**Lipids detected in mouse eye by negative-mode reversed-phase LC-MS/MS**

Whole eyes from 8-week-old male C57BL/6J mice were extracted with a single-phase methanol/chloroform solvent. The extracts were profiled by reversed-phase liquid chromatography with collision-induced dissociation tandem mass spectrometry in negative ion mode. The retina's photoreceptor membranes are known for their high content of docosahexaenoic acid (22:6).

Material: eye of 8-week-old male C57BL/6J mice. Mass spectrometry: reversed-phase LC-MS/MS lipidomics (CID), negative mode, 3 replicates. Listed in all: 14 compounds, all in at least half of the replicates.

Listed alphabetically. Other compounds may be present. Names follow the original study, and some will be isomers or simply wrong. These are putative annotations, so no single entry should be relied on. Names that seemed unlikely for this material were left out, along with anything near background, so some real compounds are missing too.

GM3 34:1;O2; HexCer 18:1;O2/20:0; HexCer 38:1;O2; PC 14:0_16:0; PC 18:0_20:1; PC 18:0_22:6; PC 22:6_22:6; PE 18:1_22:6; PE 22:6_22:6; PE O-18:1_22:6; PE P-18:0_22:5; PG 18:0_18:1; PI 18:0_20:5.
SM 18:1;O2/20:0.

Phospholipids carrying two 22:6 chains (PC 22:6_22:6 and PE 22:6_22:6) are detected; such species are characteristic of retinal photoreceptor outer segments. Because the whole eye was used, lens, cornea and other ocular tissues also contribute.